**Deoxycytidine (entries 1 to 151 of 302)**

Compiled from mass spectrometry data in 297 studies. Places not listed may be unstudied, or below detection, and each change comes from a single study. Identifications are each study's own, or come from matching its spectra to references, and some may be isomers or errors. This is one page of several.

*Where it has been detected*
• feces (Mus musculus); 24 studies
• feces (Homo sapiens); 16 studies
• blood serum (Mus musculus); 13 studies
• liver (Mus musculus); 9 studies
• cecal contents (Mus musculus); 8 studies
• blood serum (Rattus norvegicus); 7 studies
• colon contents (Mus musculus); 5 studies
• rumen fluid (Bos taurus); 4 studies
• cecal contents (Gallus gallus); 4 studies
• blood plasma (Mus musculus); 4 studies
• root (Glycine max); 3 studies
• colon (Mus musculus); 3 studies
• milk (Bos taurus); 2 studies
• head (Drosophila melanogaster); 2 studies
• HEK293 cells (Homo sapiens); 2 studies
• seminal plasma (Homo sapiens); 2 studies
• AGS cells (Homo sapiens); 2 studies
• saliva (Homo sapiens); 2 studies
• intestinal contents (Larimichthys crocea); 2 studies
• bone marrow-derived dendritic cells (Mus musculus); 2 studies
• lung (Mus musculus); 2 studies
• tumor-associated macrophages (Mus musculus); 2 studies
• gastrocnemius muscle (Mus musculus); 2 studies
• intestinal contents (Mus musculus); 2 studies
• heart (Mus musculus); 2 studies
• cerebral cortex (Mus musculus); 2 studies
• quadriceps muscle (Mus musculus); 2 studies
• brain (Mus musculus); 2 studies
• bone marrow-derived macrophages (Mus musculus); 2 studies
• liver (Oncorhynchus mykiss); 2 studies
• blood serum (Ovis aries); 2 studies
• cecal contents (Rattus norvegicus); 2 studies
• liver (Rattus norvegicus); 2 studies
• cultured cells (Staphylococcus aureus); 2 studies
• blood serum (Sus scrofa); 2 studies
• cultured cells (Acidithiobacillus ferrooxidans); 1 study
• intestinal contents (Acrossocheilus fasciatus); 1 study
• salivary gland (Aedes aegypti); 1 study
• cultured cells (Alexandrium pacificum); 1 study
• seed (Amaranthus caudatus); 1 study
• seed (Amaranthus hypochondriacus); 1 study
• forelimb (Ambystoma mexicanum); 1 study
• jejunal contents (Anas platyrhynchos); 1 study
• liver (Aquarana catesbeiana); 1 study
• mycelium (Aspergillus fumigatus); 1 study
• fruiting body (Auricularia heimuer); 1 study
• coelomic fluid (Azumapecten farreri); 1 study
• taproot (Beta vulgaris); 1 study
• midgut (Bombyx mori); 1 study
• whole organism (Bombyx mori); 1 study
• whole larva (Bombyx mori); 1 study
• liver (Bos grunniens); 1 study
• milk (Bos grunniens); 1 study
• jejunum (Bos grunniens); 1 study
• jejunum (Bos grunniens with Escherichia coli); 1 study
• jejunum (Bos grunniens with Escherichia coli with Pediococcus pentosaceus); 1 study
• blood serum (Bos taurus); 1 study
• feces (Bos taurus); 1 study
• jejunal contents (Bos taurus); 1 study
• rectal contents (Bos taurus); 1 study
• milk (Bubalus bubalis); 1 study
• cultured cells (Candidatus Fonsibacter ubiquis); 1 study
• ovary (Canis lupus familiaris); 1 study
• skeletal muscle (Capra hircus); 1 study
• rumen fluid (Capra hircus); 1 study
• rectal contents (Capra hircus); 1 study
• milk (Capra hircus); 1 study
• feces (Capra hircus); 1 study
• blood serum (Capra hircus); 1 study
• uterus (Capra hircus); 1 study
• shoot apical meristem (Carica papaya); 1 study
• feces (Cervus elaphus); 1 study
• antler tip mesenchyme (Cervus nippon); 1 study
• cultured cells (Chaetoceros affinis); 1 study
• cultured cells (Chromochloris zofingiensis); 1 study
• CHO cells (Cricetulus griseus); 1 study
• intestinal contents (Cyprinus carpio); 1 study
• hindgut (Cyprinus carpio); 1 study
• hindgut (Cyprinus carpio with Aeromonas hydrophila); 1 study
• larva (Danio rerio); 1 study
• liver (Eleutheronema tetradactylum); 1 study
• brain (Eleutheronema tetradactylum); 1 study
• intestine (Eleutheronema tetradactylum); 1 study
• epidermis (Epinephelus fuscoguttatus x Epinephelus lanceolatus); 1 study
• milk (Equus asinus); 1 study
• hepatopancreas (Eriocheir sinensis); 1 study
• cultured cells (Escherichia coli); 1 study
• feces (Felis catus); 1 study
• mycelium (Fusarium oxysporum); 1 study
• blood plasma (Gallus gallus); 1 study
• blood plasma (Gallus gallus with Mycoplasma synoviae); 1 study
• intestinal contents (Gallus gallus); 1 study
• seminal plasma (Gallus gallus); 1 study
• leaf (Glycine max); 1 study
• stem (Glycine max); 1 study
• cultured cells (Helicobacter pylori); 1 study
• liver (Homo sapiens); 1 study
• T47D cells (Homo sapiens); 1 study
• colorectal tumor (Homo sapiens); 1 study
• vagina (Homo sapiens); 1 study
• HCT116 cells (Homo sapiens); 1 study
• H1792 cells (Homo sapiens); 1 study
• colostrum (Homo sapiens); 1 study
• A549 cells (Homo sapiens); 1 study
• diabetic foot ulcer (Homo sapiens with Staphylococcus aureus); 1 study
• THLE-2 cells (Homo sapiens); 1 study
• skin fibroblasts (Homo sapiens); 1 study
• urine (Homo sapiens); 1 study
• AGS cells (Homo sapiens with Helicobacter pylori); 1 study
• AGS cells (Homo sapiens with Helicobacter pylori with Latilactobacillus sakei); 1 study
• A2780/DDP cells (Homo sapiens); 1 study
• bronchial epithelial lining fluid (Homo sapiens); 1 study
• sputum (Homo sapiens); 1 study
• Ramos cells (Homo sapiens); 1 study
• colorectal cancer organoids (Homo sapiens); 1 study
• breast milk (Homo sapiens); 1 study
• skin (Homo sapiens); 1 study
• patient-derived xenograft tumor (Homo sapiens with Mus musculus); 1 study
• breast tumor (Homo sapiens); 1 study
• MIA PaCa-2 cells (Homo sapiens); 1 study
• MCF-7 cells (Homo sapiens); 1 study
• activated T cells (Homo sapiens); 1 study
• milk (Homo sapiens); 1 study
• glioblastoma xenograft (Homo sapiens with Mus musculus); 1 study
• MDA-MB-231 cells (Homo sapiens); 1 study
• colorectum (Homo sapiens); 1 study
• ISE6 cells (Ixodes scapularis); 1 study
• ISE6 cells (Ixodes scapularis with Anaplasma phagocytophilum); 1 study
• ISE6 cells (Ixodes scapularis with Borrelia burgdorferi); 1 study
• ISE6 cells (Ixodes scapularis with Rickettsia buchneri); 1 study
• cultured cells (Klebsiella pneumoniae); 1 study
• promastigotes (Leishmania donovani); 1 study
• bud (Lycium barbarum); 1 study
• colon (Macaca fascicularis); 1 study
• seed (Medicago truncatula); 1 study
• cultured cells (Microcystis aeruginosa); 1 study
• bone marrow mesenchymal stromal cells (Mus musculus); 1 study
• glioblastoma (Mus musculus); 1 study
• duodenal contents (Mus musculus); 1 study
• jejunal contents (Mus musculus); 1 study
• ileal contents (Mus musculus); 1 study
• lung (Mus musculus with Aspergillus fumigatus); 1 study
• sperm (Mus musculus); 1 study
• feces (Mus musculus with Chlamydia muridarum); 1 study
• B16 cells (Mus musculus); 1 study
• oral squamous cell carcinoma (Mus musculus); 1 study
• heart left ventricle (Mus musculus); 1 study
• hepatocellular carcinoma (Mus musculus); 1 study
• jejunum (Mus musculus); 1 study
• 4T1 tumor (Mus musculus); 1 study
• MSIE cells (Mus musculus); 1 study